== Dissolved metabolites in seawater after 8-hour incubation with the stony coral Porites astreoides (targeted LC-MS/MS, negative mode) ==

Porites astreoides, the mustard hill coral, is a common reef-building stony coral in the Caribbean that hosts symbiotic algae. In this experiment, colonies were held individually in tanks of 0.2 µm-filtered offshore seawater under light for 8 h. The dissolved metabolites in the refiltered water were then captured on PPL solid-phase extraction cartridges and quantified against standards. The measured pool mixes coral exudates with the seawater's own background.

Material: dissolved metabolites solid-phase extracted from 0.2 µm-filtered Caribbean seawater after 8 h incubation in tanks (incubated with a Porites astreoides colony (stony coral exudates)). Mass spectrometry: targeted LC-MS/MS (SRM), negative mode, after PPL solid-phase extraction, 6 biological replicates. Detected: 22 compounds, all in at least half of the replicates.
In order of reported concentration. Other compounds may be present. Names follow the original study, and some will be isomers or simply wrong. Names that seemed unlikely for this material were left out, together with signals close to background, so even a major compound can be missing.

Rank	Molecule	Found in
1	3-Methyl-2-oxobutanoic acid	6/6
2	Glucose 6-phosphate	5/6
3	Citric acid	5/6
4	Malic acid	6/6
5	2-Oxoglutaric acid	5/6
6	Succinic acid	6/6
7	2,3-Dihydroxypropane-1-sulfonic acid	5/6
8	4-Hydroxybenzoic acid	6/6
9	Deoxyuridine	5/6
10	Syringic acid	3/6
11	Glycerol 3-phosphate	5/6
12	Pantothenic acid	6/6
13	6-Phosphogluconic acid	3/6
14	Dihydroxyacetone phosphate	3/6
15	Glucosamine 6-phosphate	4/6
16	Xanthosine	5/6
17	2,3-Dihydroxybenzoic acid	5/6
18	Inosine	6/6
19	3-Mercaptopropionic acid	4/6
20	Isethionic acid	5/6
21	Glutamic acid	3/6
22	N-Acetylglutamic acid	3/6

Citrate ranks with glucose 6-phosphate just below 3-methyl-2-oxobutanoate, and the other TCA-cycle acids follow closely. Several phosphorylated sugar intermediates are quantified, including 6-phosphogluconate, dihydroxyacetone phosphate and glucosamine 6-phosphate. Pantothenic acid, a B vitamin, is also present.